## N-Palmitoylglycine

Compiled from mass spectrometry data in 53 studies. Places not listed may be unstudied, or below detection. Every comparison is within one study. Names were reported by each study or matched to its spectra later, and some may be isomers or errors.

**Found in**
blood plasma (Homo sapiens) — 13 studies
blood serum (Homo sapiens) — 7 studies
feces (Mus musculus) — 5 studies
blood serum (Mus musculus) — 5 studies
liver (Mus musculus) — 5 studies
feces (Homo sapiens) — 3 studies
cecal contents (Mus musculus) — 2 studies
feces (Felis catus) — 1 study
HEK293 cells (Homo sapiens) — 1 study
skin (Homo sapiens) — 1 study
patient-derived xenograft tumor (Homo sapiens with Mus musculus) — 1 study
breast tumor (Homo sapiens) — 1 study
meconium (Homo sapiens) — 1 study
MCF-7 cells (Homo sapiens) — 1 study
MDA-MB-231 cells (Homo sapiens) — 1 study
pancreas (Homo sapiens) — 1 study
feces (Mus musculus with Romboutsia ilealis) — 1 study
MSIE cells (Mus musculus) — 1 study
gastrocnemius muscle (Mus musculus) — 1 study
intestine (Mus musculus) — 1 study
lung (Mus musculus) — 1 study
prostate (Mus musculus) — 1 study
placenta (Mus musculus) — 1 study
striatum (Mus musculus) — 1 study
blood plasma (Rattus norvegicus) — 1 study
cecal content (Rattus norvegicus) — 1 study
blood serum (Rattus norvegicus) — 1 study
blood serum (Sus scrofa) — 1 study

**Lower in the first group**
antibiotic treatment vs untreated — feces of female C57BL/6J mice — 1.6x (n=8)
high-fat high-sucrose diet vs low-fat low-sucrose diet — liver of C57BL/6 mice — 1.9x (n=8)
acute wound edge day 1 vs unwounded skin — skin biopsies from the lower leg of older human adults — 2.1x (n=13)
acute wound edge day 7 vs unwounded skin — skin biopsies from the lower leg of older human adults — 3.5x (n=13)
chronic venous ulcer edge vs unwounded skin — skin biopsies from the lower leg of older human adults — 7.1x (n=9)